Metabolites across diet and beinaglutide treatment in mouse subcutaneous fat (negative mode)

C57BL/6J mice were fed a high-fat diet for 12 weeks to make them obese and then injected with beinaglutide or vehicle for 7 weeks, alongside normal-diet mice given vehicle. Beinaglutide is a recombinant human glucagon-like peptide-1 (GLP-1) receptor agonist that lowers appetite and body weight. Abdominal subcutaneous adipose tissue was analysed by untargeted reverse-phase LC-MS in negative ion mode.

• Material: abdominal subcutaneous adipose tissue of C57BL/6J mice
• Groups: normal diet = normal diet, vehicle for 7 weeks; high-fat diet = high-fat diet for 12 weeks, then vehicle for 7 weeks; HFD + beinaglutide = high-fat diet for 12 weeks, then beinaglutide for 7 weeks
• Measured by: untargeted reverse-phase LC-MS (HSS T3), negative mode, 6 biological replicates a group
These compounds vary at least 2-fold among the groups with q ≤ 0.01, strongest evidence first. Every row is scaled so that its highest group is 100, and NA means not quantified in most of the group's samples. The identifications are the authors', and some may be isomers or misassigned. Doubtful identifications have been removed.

{"compound": "PC 16:1_22:6", "normal diet": 84, "high-fat diet": 13, "HFD + beinaglutide": 100}
{"compound": "PC 14:0_20:4", "normal diet": 55, "high-fat diet": 19, "HFD + beinaglutide": 100}
{"compound": "LPE 20:1", "normal diet": 100, "high-fat diet": 19, "HFD + beinaglutide": 38}
{"compound": "N-Acetylglutamic acid", "normal diet": 100, "high-fat diet": 26, "HFD + beinaglutide": 20}
{"compound": "Docosahexaenoic acid", "normal diet": 67, "high-fat diet": 21, "HFD + beinaglutide": 100}
{"compound": "PC 18:2_22:6", "normal diet": 61, "high-fat diet": 29, "HFD + beinaglutide": 100}
{"compound": "PC 14:0_18:2", "normal diet": 100, "high-fat diet": 38, "HFD + beinaglutide": 53}
{"compound": "LPE O-18:1", "normal diet": 56, "high-fat diet": 33, "HFD + beinaglutide": 100}
{"compound": "PC 18:2_20:4", "normal diet": 57, "high-fat diet": 40, "HFD + beinaglutide": 100}
{"compound": "PC 16:0_18:3", "normal diet": 100, "high-fat diet": 35, "HFD + beinaglutide": 40}
{"compound": "2-Hydroxyglutaric acid", "normal diet": 100, "high-fat diet": 47, "HFD + beinaglutide": 40}
{"compound": "PC 18:0_22:4", "normal diet": 37, "high-fat diet": 50, "HFD + beinaglutide": 100}
{"compound": "PS 18:0_20:4", "normal diet": 47, "high-fat diet": 100, "HFD + beinaglutide": 74}

Most of the varying rows are lowest in the vehicle-treated high-fat group. Free docosahexaenoic acid and several phosphatidylcholines carrying 22:6 or 20:4 chains peak with beinaglutide, while PC 14:0_18:2, PC 16:0_18:3 and N-acetylglutamic acid peak on the normal diet. Treated mice also gain less weight and have lighter fat depots, so differences may partly reflect intake and adipocyte size rather than direct receptor action in fat.